**Polar metabolites of human whole blood by HILIC LC-MS in positive ion mode**

Heparinized venous blood from one adult donor was quenched straight into cold methanol. The extract was prepared independently three times, filtered to remove protein, and analysed by hydrophilic-interaction LC with an Orbitrap mass spectrometer in positive ion mode. Positive mode favours amines, quaternary ammonium compounds and acylcarnitines. Everything here comes from one person's blood.

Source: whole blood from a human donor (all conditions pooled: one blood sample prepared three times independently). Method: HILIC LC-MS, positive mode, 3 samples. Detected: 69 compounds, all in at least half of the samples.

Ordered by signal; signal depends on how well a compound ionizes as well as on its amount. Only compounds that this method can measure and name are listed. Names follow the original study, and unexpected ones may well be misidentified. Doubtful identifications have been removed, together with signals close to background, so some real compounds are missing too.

• Glutathione disulfide
• Stachydrine
• Carnitine
• ATP
• Ergothioneine
• CAR 2:0
• Creatine
• Betaine
• Phenylalanine
• Arginine
• ADP
• Hypaphorine
• Tryptophan
• CAR 3:0
• Histidine
• Glycerophosphocholine
• NAD+
• Tyrosine
• Citrulline
• Trimethyllysine
• CAR 10:0
• 3-Carboxypropyl trimethylammonium
• Methyllysine
• 1-Methylhistidine
• N-Acetylglucosamine
• AMP
• CAR 4:0
• CAR 5:0
• Nicotinamide
• Glucosamine
• Hippuric acid
• GTP
• 1-Methyladenosine
• CAR 8:0
• Caffeine
• CAR 12:0
• Pantothenic acid
• Ophthalmic acid
• CAR 6:0
• Dimethyllysine
• CDP-choline
• NADP+
• S-Methylergothioneine
• GDP-glucose
• S-Adenosylhomocysteine
• Adenine
• Kynurenine
• IMP
• N-Acetylcarnosine
• N-Acetylglutamic acid
• N-Acetylornithine
• N-Acetylarginine
• Cytidine
• Phosphocreatine
• N-Acetylleucine
• CAR 14:0
• UDP
• Adenosine
• S-Adenosylmethionine
• N2-Acetyllysine
• Hercynine
• 4-Guanidinobutanoic acid
• Dimethylguanosine
• N6-Acetyllysine
• CDP-ethanolamine
• Carnosine
• CTP
• 1-Methylguanosine
• Argininosuccinic acid

Red-cell metabolites are prominent: glutathione disulfide, ATP and ergothioneine, an antioxidant that erythrocytes take up through a dedicated transporter, are all among the strongest signals. Glutathione disulfide can form partly by oxidation of reduced glutathione during handling. Stachydrine, hypaphorine and caffeine come from the diet, and acetylcarnitine leads a series of acylcarnitines.